Reverse-phase metabolites in striatum versus cerebral cortex of saline-treated juvenile male Wistar rats

Juvenile male Wistar rats received daily intraperitoneal saline for a week, as controls in a study of a tic-disorder model. Their striatum and cerebral cortex were dissected, and metabolites were measured by targeted reverse-phase LC-MS/MS. The striatum receives dense dopaminergic input from the midbrain.

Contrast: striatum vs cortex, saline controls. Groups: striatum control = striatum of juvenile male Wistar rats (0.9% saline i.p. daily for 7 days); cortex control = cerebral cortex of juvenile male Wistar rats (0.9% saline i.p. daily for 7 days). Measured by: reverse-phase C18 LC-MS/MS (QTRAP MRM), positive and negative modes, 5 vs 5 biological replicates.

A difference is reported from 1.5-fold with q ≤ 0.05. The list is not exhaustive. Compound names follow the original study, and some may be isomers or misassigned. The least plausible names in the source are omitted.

Of 52 compounds compared, 4 were higher and 2 lower in “striatum control” than in “cortex control”.

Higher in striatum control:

| metabolite | fold change | replicates agreeing |
| --- | --- | --- |
| Dopamine | 9.2× | 5/5 |
| 5-Hydroxytryptophan | 3.4× | 5/5 |
| Phosphoserine | 1.7× | 5/5 |
| Xanthosine | 1.6× | 5/5 |

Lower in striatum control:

| name | fold change | replicates agreeing |
| --- | --- | --- |
| cAMP | 2.2× | 5/5 |
| AMP | 2× | 5/5 |

Dopamine is about nine-fold higher in striatum than in cortex, consistent with the heavy nigrostriatal dopaminergic innervation of this region. The serotonin precursor 5-hydroxytryptophan is also higher in striatum, while cAMP and AMP are lower.